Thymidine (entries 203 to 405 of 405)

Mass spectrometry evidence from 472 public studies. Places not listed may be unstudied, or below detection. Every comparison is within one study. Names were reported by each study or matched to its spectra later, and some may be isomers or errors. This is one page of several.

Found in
* colorectal tumor (Mus musculus) — 1 study
* subcutaneous adipose tissue (Mus musculus) — 1 study
* lung (Mus musculus) — 1 study
* colonic contents (Mus musculus) — 1 study
* gut contents (Mus musculus) — 1 study
* NIH-3T3 cells (Mus musculus) — 1 study
* small intestinal content (Mus musculus) — 1 study
* lens fiber cells (Mus musculus) — 1 study
* epididymal white adipose tissue (Mus musculus) — 1 study
* skeletal muscle (Mus musculus) — 1 study
* visceral white adipose tissue (Mus musculus) — 1 study
* embryonic stem cells (Mus musculus) — 1 study
* prostate (Mus musculus) — 1 study
* placenta (Mus musculus) — 1 study
* fetal serum (Mus musculus) — 1 study
* Th1 cells (Mus musculus) — 1 study
* embryonic fibroblasts (Mus musculus) — 1 study
* striatum (Mus musculus) — 1 study
* blood serum (Mus musculus with Babesia microti) — 1 study
* bone marrow stromal cells (Mus musculus) — 1 study
* bone marrow monocytes (Mus musculus) — 1 study
* cultured cells (Mycolicibacterium smegmatis) — 1 study
* root (Nicotiana tabacum) — 1 study
* leaf (Nicotiana tabacum) — 1 study
* cultured cells (Nostoc sp.) — 1 study
* liver (Oncorhynchus mykiss) — 1 study
* blood plasma (Oryctolagus cuniculus) — 1 study
* longissimus dorsi muscle (Oryctolagus cuniculus) — 1 study
* abdominal aorta (Oryctolagus cuniculus) — 1 study
* leaf sheath (Oryza sativa) — 1 study
* blood plasma (Ovis aries) — 1 study
* colonic contents (Ovis aries) — 1 study
* feces (Ovis aries) — 1 study
* blood serum (Ovis aries) — 1 study
* rumen contents (Ovis aries) — 1 study
* longissimus dorsi muscle (Ovis aries) — 1 study
* feces (Panthera tigris altaica) — 1 study
* hepatopancreas (Penaeus vannamei) — 1 study
* mycelium (Penicillium italicum) — 1 study
* root (Peucedanum praeruptorum) — 1 study
* stem (Peucedanum praeruptorum) — 1 study
* leaf (Peucedanum praeruptorum) — 1 study
* flower (Peucedanum praeruptorum) — 1 study
* fruit (Peucedanum praeruptorum) — 1 study
* leaf (Piper sarmentosum) — 1 study
* flower (Piper sarmentosum) — 1 study
* fruit (Piper sarmentosum) — 1 study
* root (Piper sarmentosum) — 1 study
* stem (Piper sarmentosum) — 1 study
* cultured cells (Prochlorococcus marinus) — 1 study
* cultured cells (Proteus mirabilis) — 1 study
* colon (Rattus norvegicus) — 1 study
* kidney (Rattus norvegicus) — 1 study
* myocardium (Rattus norvegicus) — 1 study
* intestinal contents (Rattus norvegicus) — 1 study
* urine (Rattus norvegicus) — 1 study
* NRK-49F cells (Rattus norvegicus) — 1 study
* cultured cells (Ruegeria pomeroyi) — 1 study
* cultured cells (Saccharomyces cerevisiae) — 1 study
* gill (Scapharca subcrenata) — 1 study
* intestine (Seriola dumerili) — 1 study
* intestinal contents (Siniperca chuatsi) — 1 study
* leaf (Solanum tuberosum) — 1 study
* shoot (Solanum tuberosum) — 1 study
* cultured cells (Streptomyces clavuligerus) — 1 study
* embryo (Strongylocentrotus purpuratus) — 1 study
* blood plasma (Sus scrofa) — 1 study
* colon contents (Sus scrofa) — 1 study
* jejunum (Sus scrofa) — 1 study
* placenta (Sus scrofa) — 1 study
* milk (Sus scrofa) — 1 study
* heart (Sus scrofa) — 1 study
* cultured cells (Synechococcus sp.) — 1 study
* feces (Taeniopygia guttata) — 1 study
* pupa (Telenomus remus) — 1 study
* feces (Trachemys scripta elegans) — 1 study
* fruiting body (Tremella fuciformis) — 1 study
* cultured cells (Trichosporon asahii) — 1 study
* root (Triticum aestivum) — 1 study
* anther (Triticum aestivum with Fusarium graminearum) — 1 study
* leaf (Triticum aestivum) — 1 study
* grain (Triticum aestivum) — 1 study
* semen (Tursiops truncatus) — 1 study
* seminal plasma (Tursiops truncatus) — 1 study
* seed (Ulmus parvifolia) — 1 study
* leaf (Zea mays) — 1 study
* salt marsh sediment (microbial community) — 1 study
* compost (microbial community) — 1 study
* aerobic granular sludge (microbial community) — 1 study
* soil (microbial community with Glycine max) — 1 study
* facial skin (microbial community with Mus musculus) — 1 study
* rhizosphere soil (microbial community with Nicotiana tabacum) — 1 study
* rhizosphere soil (microbial community with Zea mays) — 1 study
* compost (microbial community with Agaricus bisporus) — 1 study
* rhizosphere (microbial community with Nicotiana tabacum) — 1 study
* fermented soybean (microbial community with Glycine max) — 1 study
* supragingival dental plaque (microbial community with Homo sapiens) — 1 study
* hindgut (microbial community with Bombus terrestris) — 1 study
* rhizosphere soil (microbial community with Glycine max) — 1 study

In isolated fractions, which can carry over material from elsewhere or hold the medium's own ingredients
* cultured cells, culture medium (Acinetobacter lwoffii) — 1 study
* cultured cells, extracellular vesicles (Alicyclobacillus acidoterrestris) — 1 study
* root exudate, root exudates (Arabidopsis thaliana) — 1 study
* cell suspension culture, soluble fraction (Arabidopsis thaliana) — 1 study
* cultured cells, culture medium (Aspergillus fumigatus) — 1 study
* cultured cells, culture medium (Bacillus subtilis) — 1 study
* duodenum, mucus (Camelus bactrianus) — 1 study
* jejunum, mucus (Camelus bactrianus) — 1 study
* ileum, mucus (Camelus bactrianus) — 1 study
* cultured cells, culture medium (Enterococcus faecalis) — 1 study
* cultured cells, culture medium (Enterococcus faecium) — 1 study
* seawater, dissolved metabolites (Gorgonia ventalina) — 1 study
* root exudate (Haloxylon ammodendron) — 1 study
* Ect1/E6E7 cells, culture medium (Homo sapiens) — 1 study
* Ect1/E6E7 cells, culture medium (Homo sapiens with Acinetobacter lwoffii) — 1 study
* gastric cancer organoids, culture medium (Homo sapiens) — 1 study
* Caco-2 cells, culture medium (Homo sapiens) — 1 study
* cultured cells, culture medium (Lacticaseibacillus rhamnosus) — 1 study
* cultured cells, culture medium (Micromonas pusilla) — 1 study
* bone marrow-derived macrophages, culture medium (Mus musculus) — 1 study
* MSIE cells, culture medium (Mus musculus) — 1 study
* root, root exudates (Musa acuminata) — 1 study
* cultured cells, culture medium (Myxococcus xanthus) — 1 study
* seawater, dissolved metabolites (Plexaura homomalla) — 1 study
* cultured cells, culture medium (Prochlorococcus marinus) — 1 study
* cultured cells, culture medium (Providencia stuartii) — 1 study
* seawater, dissolved metabolites (Pseudodiploria strigosa) — 1 study
* seawater, dissolved metabolites (Ramicrusta textilis) — 1 study
* cultured cells, culture medium (Rhizopus microsporus) — 1 study
* cultured cells, extracellular vesicles (Shewanella oneidensis) — 1 study
* seawater, dissolved metabolites (Siderastrea siderea) — 1 study
* cultured cells, culture medium (Staphylococcus aureus) — 1 study
* cultured cells, culture medium (Synechococcus elongatus) — 1 study
* cultured cells, culture medium (Thalassiosira pseudonana) — 1 study
* cultured cells, culture medium (Thalassiosira pseudonana with Ruegeria pomeroyi) — 1 study
* cultured cells, culture medium (Thalassiosira pseudonana with Stenotrophomonas sp. SKA14) — 1 study
* synthetic bacterial community culture, culture medium (microbial community) — 1 study
* gut microbiome culture, culture medium (microbial community) — 1 study
* coral reef seawater, dissolved fraction (microbial community) — 1 study
* seawater, dissolved metabolites (microbial community) — 1 study
* biological soil crust, soil water (microbial community) — 1 study

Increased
* blood plasma of multiparous Holstein dairy cows; day of calving vs 21 days prepartum: 1.6× (n=22)
* serum of C57BL/6 mice; cholecystectomy vs sham operation, 6 weeks after surgery: 2.3× (n=6)
* serum of male C57BL/6 mice; intratracheal LPS (8 h) vs saline: 2.3× (n=5)
* serum of Sprague-Dawley rats; forced-swimming fatigue vs normal control: 2.4× (n=3)
* serum of female BALB/c mice; Babesia microti infection, 9 days vs non-infected: 2.6× (n=8)
* cecal content of 7-week-old female C57BL/6 mice; Charles River (hyperparasitemia-susceptible) vs Jackson (resistant) vendor mice: 2.4× (n=6)
* colon tissue of male C57BL/6 mice; DSS-induced colitis vs healthy control: 4× (n=6)
* conditioned MRS medium of Lacticaseibacillus rhamnosus M2b cultures; uric acid (6400 µmol/L, 48 h) vs MRS medium alone: 2.7× (n=6)
* cells of the halotolerant microalga Chlorella sp. AMC-2 grown in synthetic aquaculture wastewater with 100 µg/L norfloxacin; 15 ppt vs 1 ppt salinity, both with 100 µg/L norfloxacin: 2.8× (n=3)
* LB broth culture supernatant for Sphingomonas paucimobilis; Sphingomonas paucimobilis-conditioned vs uninoculated LB medium: 1.9× (n=3)
* Staphylococcus aureus strain BPH2986 cells; human serum vs RPMI medium: 5.5× (n=6)
* Streptococcus pneumoniae D39 cells grown in chemically defined medium; spxB mutant vs wild type: 1.6× (n=6)
* embryos of developing Juglans mandshurica fruit; 50 vs 30 days after pollination: 3.3× (n=3)
* colonic feces of mice; L-NAME/high-salt hypertension vs normal control: 2.3× (n=6)
* feces of female C57BL/6J mice; oral live C. muridarum vs SPG control, day 7: 1.7× (n=6)
* feces of male C57BL/6J mice; cefaclor exposure vs no antibiotic: 1.9× (n=10)
* feces of female C57BL/6J mice; antibiotic treatment vs untreated: 2.1× (n=8)
* jejunum of yak calves; ETEC challenge vs unchallenged control: 2.2× (n=8)
* whole larvae of the parasitic nematode Anisakis simplex; L4 larvae (from dolphin) vs L3 larvae (from hake): 3× (n=4)
* leaves of 2-month-old greenhouse-grown Amaranthus caudatus plants; cultivar Emerald Tassels vs Coral Fountain: 1.8× (n=3)
* lung of female ApoE-/- mice; cigarette smoke vs filtered air, 6 months: 1.9× (n=9)
* immortalized mouse small intestinal epithelial (MSIE) cells; 2 mM butyrate (2 days) vs untreated: 1.6× (n=4)
* dorsolateral prostate lobes of 24-week-old FVB mice; Hi-MYC vs wild type, both on control diet: 3.8× (n=6)
* dorsolateral prostate lobes of 24-week-old FVB mice; Hi-MYC vs wild type, both on high-fat diet: 5.1× (n=6)
* rumen fluid of Holstein heifers; summer heat stress vs normal period, heifers: 1.8× (n=6)
* rumen fluid of lactating Holstein cows vs rumen fluid of Holstein growing heifers; lactating cows vs growing heifers, normal period: 2.3× (n=6)
* mature grains of Amaranthus caudatus; cultivar Emerald Tassels vs Coral Fountain: 1.6× (n=3)

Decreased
* human T cells expanded in culture from peripheral blood mononuclear cells after anti-CD3/CD28 activation; 10 mM lactic acid vs control medium (12 days): 1.6× (n=4)
* blood serum of 13-day-old neonatal mice; experimental NEC vs healthy control: 1.6× (n=4)
* serum of male C57BL/6 mice; high-dose Artemisia argyi aqueous extract pretreatment vs none, both given intratracheal LPS: 2.2× (n=5)
* serum of Sprague-Dawley rats; Baoyuan Decoction vs untreated, both in forced-swimming fatigue: 2.8× (n=3)
* blood serum of 7-week-old female C57BL/6 mice; Charles River (hyperparasitemia-susceptible) vs Jackson (resistant) vendor mice: 3.2× (n=6)
* blood serum of 7-week-old female C57BL/6 mice; Envigo (hyperparasitemia-susceptible) vs Jackson (resistant) vendor mice: 3.2× (n=6)
* brain tissue (cortex, hippocampus and thalamus) of male C57BL/6J mice; stroke ipsilateral vs sham, 1 day: 1.7× (n=6)
* cecal contents of C57 mice; DSS-induced colitis vs healthy control: 1.9× (n=8)
* cecal contents of male C57BL/6J mice; high-fat diet vs normal chow, both under normal light/dark cycle: 2.5× (n=6)
* cells of Streptococcus pneumoniae blood isolate 4559 (serotype 14); RPMI + galactose vs RPMI + glucose: 1.9× (n=6)
* cells of Streptococcus pneumoniae ear isolate 947 (serotype 14); RPMI + galactose vs RPMI + glucose: 2× (n=6)
* spent culture medium of axenic Prochlorococcus cultures; MIT9313 (LLIV) vs MIT9301 (HLII), both at 10 µmol photons/m2/s: 2.3× (n=3)
* BHI culture supernatant of Parabacteroides distasonis NSP007; live P. distasonis culture vs heat-killed inoculum (24 h in BHI): 2.1× (n=3)
* culture medium of human ECT1/E6E7 cervical epithelial cells co-cultured with Acinetobacter lwoffii vs culture medium of Acinetobacter lwoffii; co-culture with ECT1/E6E7 cells vs A. lwoffii alone (18 h): 10× (n=6)
* embryos of developing Juglans mandshurica fruit; 70 vs 30 days after pollination: 4.8× (n=3)
* embryos laid by blood-fed Anopheles gambiae females; 36-38 h vs 4-6 h after laying, dsGFP control embryos: 3× (n=3)
* immortalized mouse embryonic fibroblasts (Pkm2 floxed, Cre-ER); Pkm2 knockout (4-hydroxytamoxifen-induced Cre-ER) vs wild type: 2.4× (n=4)
* colonic feces of mice; Dubosiella newyorkensis DSM103457 gavage vs PBS, both in L-NAME/high-salt hypertensive mice: 2.3× (n=6)
* feces of gnotobiotic C57BL/6J mice; bacterial colonization vs germ-free, at 9 weeks: 9.6× (n=4)
* feces of gnotobiotic C57BL/6J mice; bacteria plus yeast colonization vs germ-free, at 9 weeks: 11× (n=4)
* feces of gnotobiotic C57BL/6J mice; bacteria plus yeasts vs yeasts alone, at 4 weeks: 4.7× (n=3)
* mature unmilled grains of Asian rice (Oryza sativa) varieties; black rice varieties vs brown rice varieties: 2× (n=4)
* hippocampus of male C57BL/6J mice; chronic unpredictable mild stress (4 weeks) vs unstressed control: 1.9× (n=6)
* jejunum of yak calves; Pediococcus pentosaceus NQ0729 pretreatment vs none, both ETEC-challenged: 2.3× (n=8)
* human MCF-7 breast cancer cells; methylation-defective PKM2 (3RK) vs wild-type PKM2, both re-expressed in PKM2 knockout cells: 2.1× (n=4)
* lyophilized dairy products made from cow's milk; yogurt (fermented) vs non-fermented milk: 5× (n=5)
* culture medium (<3 kDa fraction) of immortalized mouse small intestinal epithelial (MSIE) cells; 2 mM butyrate (2 days) vs untreated: 1.7× (n=4)
* human PC-3M prostate cancer cells; KMT9α siRNA knockdown vs control siRNA (72 h): 3.6× (n=6)
* pupae of the egg parasitoid Telenomus remus dissected from Spodoptera frugiperda host eggs; 14 °C vs 26 °C for 4 h: 2.1× (n=6)
* mouse RAW 264.7 macrophage cells; LPS (1 µg/ml, 24 h) vs vehicle: 9× (n=7)
* mature grains of Amaranthus cruentus; cultivar Hopi Red Dye vs Golden Giant: 1.6× (n=3)
* stems of Peucedanum praeruptorum plants; flowering vs vegetative stage (stem): 2.2× (n=3)
* stems of Peucedanum praeruptorum plants; fruiting vs vegetative stage (stem): 1.9× (n=3)
* stems of Glycine max plants at 85 days; high-protein low-oil substitution line vs Suinong14: 2.4× (n=6)
* abdominal subcutaneous adipose tissue of C57BL/6J mice; high-fat diet vs normal diet, both with vehicle: 2.4× (n=6)

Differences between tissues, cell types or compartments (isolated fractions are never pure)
* Camelus bactrianus mucus; ileal vs duodenal Peyer's patches: 4.8× higher (n=6)